4-Vinylcatechol sulfate

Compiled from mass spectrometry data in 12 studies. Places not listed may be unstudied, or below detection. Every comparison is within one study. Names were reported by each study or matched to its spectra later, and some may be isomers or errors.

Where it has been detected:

* blood plasma (Homo sapiens)	5 studies
* blood serum (Mus musculus)	3 studies
* blood serum (Homo sapiens)	2 studies
* urine (Homo sapiens)	1 study
* skin (Homo sapiens)	1 study
* blood plasma (Mus musculus)	1 study
* placenta (Mus musculus)	1 study

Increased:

* blood serum of 87-week-old female C57BL/6J mice | calorie restriction (fasted overnight) vs ad libitum feeding (not fasted) | 3.2-fold (n=8)
* blood serum of 87-week-old female C57BL/6J mice | calorie restriction in two meals (fasted overnight) vs ad libitum feeding (not fasted) | 2.8-fold (n=8)
* urine (spot and 24-h) of adults in an inpatient feeding trial | ultra-processed diet vs unprocessed diet (2 weeks each, crossover) | 2.4-fold (n=20)